Negative-mode metabolite profile of abdominal subcutaneous fat from chow-fed C57BL/6J mice

Abdominal subcutaneous adipose tissue was taken from C57BL/6J mice kept on a normal diet and given vehicle injections, as the lean reference group in a study of diet-induced obesity. Metabolites were extracted with methanol–water and surveyed by untargeted reverse-phase LC-MS in negative ion mode.

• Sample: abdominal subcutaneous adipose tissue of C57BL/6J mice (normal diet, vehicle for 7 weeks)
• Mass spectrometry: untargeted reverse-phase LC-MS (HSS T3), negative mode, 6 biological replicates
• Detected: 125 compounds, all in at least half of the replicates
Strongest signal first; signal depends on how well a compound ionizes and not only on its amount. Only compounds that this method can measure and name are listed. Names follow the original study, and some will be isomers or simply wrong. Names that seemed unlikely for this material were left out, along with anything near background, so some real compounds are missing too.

rank	molecule
1	Lactic acid
2	Taurine
3	Uric acid
4	Xanthine
5	Inosine
6	Methylmalonic acid
7	Malic acid
8	PE 18:0_18:2
9	PE 18:1_18:2
10	PE O-16:1_20:4
11	Citric acid
12	PE 18:0_20:4
13	PC 18:0_20:4
14	PC 16:0_20:4
15	LPE 20:4
16	PS 18:0_20:4
17	PE 18:1_20:4
18	PE 16:0_18:2
19	2-Hydroxyglutaric acid
20	PE O-18:1_20:4
21	Oleic acid
22	UMP
23	IMP
24	PE 16:0_22:6
25	3-Hydroxybutyric acid
26	Indoxyl sulfate
27	N-Acetylaspartic acid
28	PC 18:1_18:2
29	PC 16:0_16:1
30	PE O-16:1_18:1
31	Hexanoylglycine
32	PS 18:0_22:6
33	PE 18:1_22:6
34	PC 18:1_20:4
35	PE 16:0_20:4
36	Capric acid
37	PE 18:0_22:6
38	Aspartic acid
39	N-Acetylglutamic acid
40	Pseudouridine
41	13-HODE
42	PC 16:0_22:6
43	LPE O-16:1
44	GMP
45	Cholesterol sulfate
46	Phenylacetylglycine
47	Glycerophosphoric acid
48	Hexose 6-phosphate
49	PE O-16:1_18:2
50	PC 18:2_18:2
51	Alanine
52	PE O-16:1_22:6
53	PC 16:1_18:2
54	LPC 20:4
55	PC 16:0_16:0
56	Glycerophosphoethanolamine
57	PC 18:0_20:3
58	Glyceric acid
59	Allantoin
60	LPS 18:0
61	PC 18:2_20:4
62	PE O-16:0_20:4
63	PC 16:0_20:3
64	Acetoacetic acid
65	PC 14:0_18:2
66	PC 16:0_22:4
67	Docosahexaenoic acid
68	cis-Aconitic acid
69	PE 18:2_20:4
70	LPE O-18:1
71	Isovalerylglycine
72	PC 16:1_20:4
73	Hydroxyphenyllactic acid
74	Isobutyrylglycine
75	Glutaric acid
76	PI 16:0_20:4
77	PC 18:0_22:6
78	PC 17:0_18:1
79	PE O-16:1_22:4
80	Glutathione
81	PC 16:0_18:3
82	Hydroxyisocaproic acid
83	PE O-18:1_22:6
84	LPS 22:6
85	PC O-16:0/20:4
86	LPE 22:4
87	PC 17:0_18:2
88	PC 18:1_22:6
89	PC 18:2_22:6
90	LPE 22:5
91	LPS 20:4
92	PC O-16:0_16:0
93	PE 18:0_22:5
94	Docosapentaenoic acid
95	PC 14:0_16:1
96	PS 18:0_22:5
97	Isoleucine
98	LPC 20:3
99	Hexadecanedioic acid
100	Ile-Val
101	Indolelactic acid
102	PC O-16:0_18:2
103	PC 16:1_22:6
104	PC 15:0_16:0
105	Glu-Leu
106	PI 18:1_20:4
107	PC O-18:0_20:4
108	PS 16:0_22:6
109	LPC 14:0
110	LPS 16:0
111	PC 18:0_22:4
112	PC 14:0_20:4
113	LPC O-16:1
114	Thymidine
115	LPE 20:1
116	4-Pyridoxic acid
117	LPA 16:0
118	LPE O-18:0
119	LPC 20:2
120	LPE O-16:0
121	HexCer 18:1;O2/16:0
122	FA 20:3
123	Adrenic acid
124	PC O-16:0_22:6
125	LPC 22:4

Lactic acid and taurine lead the list, followed by purines such as uric acid, xanthine and inosine, and by many arachidonate- and docosahexaenoate-containing phosphatidylethanolamines and phosphatidylcholines, including ether-linked (plasmalogen-type) species. Triacylglycerols, which make up most of adipocyte lipid, were not detected in this negative-mode survey, so the ranking reflects the polar metabolites and membrane lipids of the tissue.